## TG 14:0_38:5

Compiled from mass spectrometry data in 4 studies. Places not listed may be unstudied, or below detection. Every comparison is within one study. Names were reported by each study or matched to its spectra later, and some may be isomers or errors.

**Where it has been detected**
- blood serum (Homo sapiens): 1 study
- blood plasma (Homo sapiens): 1 study
- breast cancer cell lines (Homo sapiens): 1 study
- EO771 cells (Mus musculus): 1 study

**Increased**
- 6 months after COVID-19 hospitalization vs healthy controls [EDTA blood plasma of adults]: 1.8-fold (n=28)